Acetylcholine

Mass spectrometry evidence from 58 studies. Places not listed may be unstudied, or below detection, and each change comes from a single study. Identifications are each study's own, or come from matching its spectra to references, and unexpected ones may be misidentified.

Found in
- brain (Mus musculus) [7 studies]
- heart (Mus musculus) [4 studies]
- cerebral cortex (Mus musculus) [3 studies]
- hippocampus (Mus musculus) [3 studies]
- feces (Mus musculus) [2 studies]
- liver (Mus musculus) [2 studies]
- whole body (Anopheles coluzzii with Plasmodium falciparum) [1 study]
- embryo (Anopheles gambiae) [1 study]
- brain (Bombus terrestris) [1 study]
- hemolymph (Bombus terrestris) [1 study]
- midgut (Bombyx mori) [1 study]
- lung (Bos grunniens) [1 study]
- copepodite (Calanus helgolandicus with Calanus finmarchicus) [1 study]
- hindgut (Cyprinus carpio) [1 study]
- hindgut (Cyprinus carpio with Aeromonas hydrophila) [1 study]
- larva (Danio rerio) [1 study]
- whole body (Drosophila melanogaster) [1 study]
- brain (Eleutheronema tetradactylum) [1 study]
- choanosome (Geodia barretti) [1 study]
- hemolymph (Glossina morsitans morsitans) [1 study]
- saliva (Homo sapiens) [1 study]
- colon (Homo sapiens) [1 study]
- CD14+ monocytes (Homo sapiens) [1 study]
- U2OS cells (Homo sapiens) [1 study]
- skin (Homo sapiens) [1 study]
- meconium (Homo sapiens) [1 study]
- feces (Homo sapiens) [1 study]
- pancreatic islets (Homo sapiens) [1 study]
- glioblastoma xenograft (Homo sapiens with Mus musculus) [1 study]
- MDA-MB-231 cells (Homo sapiens) [1 study]
- pancreas (Homo sapiens) [1 study]
- ISE6 cells (Ixodes scapularis) [1 study]
- ISE6 cells (Ixodes scapularis with Anaplasma phagocytophilum) [1 study]
- ISE6 cells (Ixodes scapularis with Borrelia burgdorferi) [1 study]
- ISE6 cells (Ixodes scapularis with Rickettsia buchneri) [1 study]
- anterior insular cortex (Macaca fascicularis) [1 study]
- parietal cortex (Macaca fascicularis) [1 study]
- primary visual cortex (Macaca fascicularis) [1 study]
- blood plasma (Mus musculus) [1 study]
- lung (Mus musculus with Aspergillus fumigatus) [1 study]
- bone marrow-derived dendritic cells (Mus musculus) [1 study]
- colon (Mus musculus) [1 study]
- left ventricle (Mus musculus) [1 study]
- stomach (Mus musculus) [1 study]
- prostate (Mus musculus) [1 study]
- striatum (Mus musculus) [1 study]
- testis (Mus musculus) [1 study]
- grain (Oryza sativa) [1 study]
- esophagus (Rattus norvegicus) [1 study]
- liver (Rattus norvegicus) [1 study]
- choanosome (Stryphnus fortis) [1 study]
- heart (Sus scrofa) [1 study]
- choanosome (Weberella bursa) [1 study]
- supragingival dental plaque (microbial community with Homo sapiens) [1 study]
- hindgut (microbial community with Bombus terrestris) [1 study]

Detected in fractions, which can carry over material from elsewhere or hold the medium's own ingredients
- neurovascular unit-on-a-chip, culture medium (Homo sapiens) [1 study]

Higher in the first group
- mature unmilled grains of Asian rice (Oryza sativa) varieties | black rice varieties vs brown rice varieties | 7.8-fold (n=4)
- mature unmilled grains of Asian rice (Oryza sativa) varieties | black rice varieties vs red rice varieties | 4.4-fold (n=24)
- hearts of 15-week-old male FVB mice | ERRα knockout vs wild type | 2.2-fold (n=8)
- hearts of 15-week-old male FVB mice | ErbB2 knock-in plus ERRα knockout vs wild type | 2.2-fold (n=8)
- hearts of 15-week-old male FVB mice | ErbB2 knock-in plus ERRα knockout vs ErbB2 knock-in alone | 1.6-fold (n=8)
- skin biopsies from the lower leg of older human adults | chronic venous ulcer edge vs unwounded skin | 5.2-fold (n=9)

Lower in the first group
- LPS-stimulated bone marrow-derived dendritic cells of mice | creatine supplementation vs none, both LPS-stimulated in dialyzed-serum medium | 1.5-fold (n=3)
- dorsolateral prostate lobes of 24-week-old FVB mice | Hi-MYC vs wild type, both on control diet | 1.8-fold (n=6)
- dorsolateral prostate lobes of 24-week-old FVB mice | Hi-MYC vs wild type, both on high-fat diet | 3-fold (n=6)

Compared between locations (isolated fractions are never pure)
- Rattus norvegicus | striatum vs cortex, saline controls | 2.3-fold higher (n=5)